Metabolite changes between 24 h and 48 h of YPD batch culture in ATG1-complemented Candida albicans

Candida albicans lacking both copies of ATG1 but carrying ATG1 on a plasmid, and therefore able to perform autophagy, was grown in glucose-rich YPD medium. Cells harvested 48 h after inoculation were compared with cells harvested at 24 h, covering the period after glucose had run out. During glucose starvation cells switch to alternative carbon sources and rely on recycling of their own material. Polar metabolites were measured by GC-MS and normalized to dry cell weight.

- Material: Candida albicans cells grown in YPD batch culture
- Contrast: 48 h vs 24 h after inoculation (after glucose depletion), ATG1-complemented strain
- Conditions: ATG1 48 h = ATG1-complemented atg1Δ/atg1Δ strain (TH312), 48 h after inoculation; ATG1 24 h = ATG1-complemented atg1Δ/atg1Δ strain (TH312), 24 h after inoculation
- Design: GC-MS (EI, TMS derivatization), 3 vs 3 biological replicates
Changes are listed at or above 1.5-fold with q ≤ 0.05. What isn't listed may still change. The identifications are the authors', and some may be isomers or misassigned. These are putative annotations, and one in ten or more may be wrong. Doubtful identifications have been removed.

Of 41 compounds tested, 10 were higher and 10 lower in “ATG1 48 h” than in “ATG1 24 h”.

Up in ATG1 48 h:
Glutaric acid: 480-fold, 3/3 agree; 5-Aminopentanoic acid: 13-fold, 3/3 agree; Lysine: 7.9-fold, 3/3 agree; Asparagine: 5-fold, 3/3 agree; Tyrosine: 3.7-fold, 3/3 agree; Phosphoethanolamine: 3.5-fold, 3/3 agree; beta-Alanine: 2.9-fold, 3/3 agree; Citric acid or Isocitric acid: 2.6-fold, 3/3 agree; Leucine: 1.9-fold, 3/3 agree; Isoleucine: 1.7-fold, 3/3 agree.

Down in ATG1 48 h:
5-Aminolevulinic acid: 200-fold, 3/3 agree; Proline: 14-fold, 3/3 agree; Ethanolamine: 8.6-fold, 3/3 agree; Ornithine: 8-fold, 3/3 agree; Succinic acid: 6.1-fold, 3/3 agree; Alanine: 5.1-fold, 3/3 agree; Glycine: 4.1-fold, 3/3 agree; Serine: 3.4-fold, 3/3 agree; Fumaric acid: 2.9-fold, 3/3 agree; Malic acid: 2.9-fold, 3/3 agree.

Lysine, 5-aminopentanoic acid and glutaric acid all rise; the latter two are known lysine breakdown products. Glutaric acid was barely detected at 24 h, so its fold is inflated. Proline, ornithine, alanine, glycine, serine and the acids succinate, fumarate and malate fall, while citrate rises.